Ageing and the metabolome of mouse articular cartilage: 18-month-old versus 2-month-old male mice

Knee articular cartilage from 18-month-old and 2-month-old wild-type male mice was compared by untargeted reverse-phase LC-MS in positive ion mode. Ageing is a major risk factor for osteoarthritis, and the study proposes that chondrocytes shift from glycolysis towards oxidative phosphorylation with age. Acylcarnitines, which shuttle fatty acids into mitochondria, are of special interest because lauroylcarnitine (CAR 12:0) was put forward as a candidate treatment for osteoarthritis.

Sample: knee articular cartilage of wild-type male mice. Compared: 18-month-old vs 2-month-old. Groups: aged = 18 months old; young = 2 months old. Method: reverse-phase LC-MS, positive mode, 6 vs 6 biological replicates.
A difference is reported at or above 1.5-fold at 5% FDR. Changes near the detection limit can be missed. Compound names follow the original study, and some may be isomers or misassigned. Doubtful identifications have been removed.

Of 49 compounds compared, 3 were higher and 14 lower in “aged” than in “young”.

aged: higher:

| compound | fold change | same direction in |
| --- | --- | --- |
| Spermine | 2.4-fold | 6/6 |
| Anserine | 2.1-fold | 6/6 |
| Spermidine | 1.6-fold | 6/6 |

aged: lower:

| name | fold change | same direction in |
| --- | --- | --- |
| CAR 5:0 | 7.1-fold | 6/6 |
| CAR 4:0 | 4.5-fold | 6/6 |
| CAR 6:0 | 3.1-fold | 6/6 |
| CAR 8:0 | 3.1-fold | 6/6 |
| Pantothenic acid | 2.7-fold | 6/6 |
| CAR 2:0 | 2.6-fold | 6/6 |
| CAR 10:0 | 2.6-fold | 6/6 |
| Guanosine | 2.6-fold | 6/6 |
| CAR 12:0 | 2.5-fold | 6/6 |
| Uridine | 2.1-fold | 6/6 |
| Betaine | 1.8-fold | 6/6 |
| Glutamine | 1.7-fold | 6/6 |
| Proline | 1.6-fold | 6/6 |
| Inosine | 1.5-fold | 6/6 |

The most consistent theme is lower levels of short- and medium-chain acylcarnitines (CAR 2:0 to CAR 12:0) in aged cartilage, lauroylcarnitine included. The polyamines spermidine and spermine are higher in the older animals. Nucleosides such as guanosine, uridine and inosine are lower with age.